**Primary metabolites in grassland topsoil from a plant-exclusion field experiment**

Topsoil (0–10 cm) was cored from vegetated control plots of a temperate grassland experiment in Wales, on a sandy clay loam dominated by perennial ryegrass and mown once a year. The soil was frozen in the field, freeze-dried and extracted for polar and semi-polar metabolites, which were then measured by gas chromatography–mass spectrometry. The cores include both bulk and rhizosphere soil, so the extract combines plant, microbial and partly decomposed compounds.

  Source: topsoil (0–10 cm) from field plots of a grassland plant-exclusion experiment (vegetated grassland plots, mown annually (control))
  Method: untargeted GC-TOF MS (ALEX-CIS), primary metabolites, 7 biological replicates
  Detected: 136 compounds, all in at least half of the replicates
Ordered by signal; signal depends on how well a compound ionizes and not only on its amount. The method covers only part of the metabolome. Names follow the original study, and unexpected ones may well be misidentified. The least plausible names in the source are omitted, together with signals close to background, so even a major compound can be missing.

| rank | metabolite |
| --- | --- |
| 1 | Trehalose |
| 2 | Palmitic acid |
| 3 | Methylmalonic acid |
| 4 | Pyroglutamic acid |
| 5 | Glycerol |
| 6 | Benzoic acid |
| 7 | Behenic acid |
| 8 | Galactinol |
| 9 | myo-Inositol |
| 10 | Arachidic acid |
| 11 | Valine |
| 12 | Urea |
| 13 | Phosphate |
| 14 | Sucrose |
| 15 | Nonadecanoic acid |
| 16 | 4-Hydroxybenzoic acid |
| 17 | beta-Sitosterol |
| 18 | Xylose |
| 19 | Fructose |
| 20 | Alanine |
| 21 | Mannosylglycerate |
| 22 | Glucose |
| 23 | Pentadecanoic acid |
| 24 | Heptadecanoic acid |
| 25 | Ethanolamine |
| 26 | Palmitoleic acid |
| 27 | Lignoceric acid |
| 28 | Adipic acid |
| 29 | Leucine |
| 30 | Lactic acid |
| 31 | Glycerol 3-phosphate |
| 32 | Mannose |
| 33 | Fucose |
| 34 | Tyrosine |
| 35 | Hexacosanoic acid |
| 36 | Isoleucine |
| 37 | Lyxitol |
| 38 | Isomaltose |
| 39 | 15-Methylpalmitic acid |
| 40 | Myristic acid |
| 41 | Ribose |
| 42 | 2-Oxoadipic acid |
| 43 | MG 18:0 |
| 44 | Glycerol 3-galactoside |
| 45 | 3-Hydroxybutyric acid |
| 46 | Levoglucosan |
| 47 | Citraconic acid |
| 48 | MG 16:0 |
| 49 | Ribitol |
| 50 | Oleic acid |
| 51 | Raffinose |
| 52 | Glucose 1-phosphate |
| 53 | Xylitol |
| 54 | Pentose |
| 55 | 1-Kestose |
| 56 | Dodecanol |
| 57 | Sophorose |
| 58 | Phosphoethanolamine |
| 59 | 2-Hydroxyvaleric acid |
| 60 | MG 18:1 |
| 61 | Fumaric acid |
| 62 | Glutamine |
| 63 | Glycine |
| 64 | Capric acid |
| 65 | Glutamic acid |
| 66 | Serine |
| 67 | Phenylalanine |
| 68 | Adenine |
| 69 | Azelaic acid |
| 70 | Shikimic acid |
| 71 | Lyxose |
| 72 | Pyruvic acid |
| 73 | Ornithine |
| 74 | Linolenic acid |
| 75 | Pimelic acid |
| 76 | 4-Hydroxybutyric acid |
| 77 | Vanillic acid |
| 78 | Glyceric acid |
| 79 | Threose |
| 80 | Adenosine |
| 81 | Allantoic acid |
| 82 | 4-Hydroxycinnamic acid |
| 83 | Succinic acid |
| 84 | Octadecanol |
| 85 | Linoleic acid |
| 86 | Threonine |
| 87 | Uracil |
| 88 | Xylulose |
| 89 | Thymine |
| 90 | 1-Hexadecanol |
| 91 | Guanine |
| 92 | Hydrocinnamic acid |
| 93 | Erythrose |
| 94 | Citric acid |
| 95 | Nicotinic acid |
| 96 | Hydroquinone |
| 97 | Proline |
| 98 | Ketoleucine |
| 99 | Aspartic acid |
| 100 | 3-(3-Hydroxyphenyl)propanoic acid |
| 101 | N-Acetylhexosamine |
| 102 | 3,4-Dihydroxybutyric acid |
| 103 | 1,5-Anhydroglucitol |
| 104 | Desaminotyrosine |
| 105 | Pipecolic acid |
| 106 | Malic acid |
| 107 | Glutaric acid |
| 108 | Salicylic acid |
| 109 | Cytosine |
| 110 | Tyramine |
| 111 | GABA |
| 112 | 3-Hydroxybenzoic acid |
| 113 | Ferulic acid |
| 114 | N-Acetylmannosamine |
| 115 | Hexuronic acid |
| 116 | Pyrrole-2-carboxylic acid |
| 117 | Hypoxanthine |
| 118 | beta-Alanine |
| 119 | Erythritol |
| 120 | Pentitol |
| 121 | 5-Aminopentanoic acid |
| 122 | Phytanic acid |
| 123 | 6-Hydroxynicotinic acid |
| 124 | Aconitic acid |
| 125 | 2-Hydroxycaproic acid |
| 126 | Phenethylamine |
| 127 | Pinitol |
| 128 | Isothreonic acid |
| 129 | Threitol |
| 130 | 2,4-Diaminobutyric acid |
| 131 | 3-Aminoisobutyric acid |
| 132 | Guanidoacetic acid |
| 133 | Gluconic acid |
| 134 | Methionine |
| 135 | Xanthine |
| 136 | Pantothenic acid |

Trehalose, a disaccharide that many soil bacteria and fungi accumulate as a stress protectant, gives by far the strongest signal. Saturated long-chain fatty acids such as palmitic, behenic and arachidic acid rank high, together with plant-linked compounds such as galactinol, sucrose and beta-sitosterol. Identifications come from an untargeted survey and should be treated as tentative.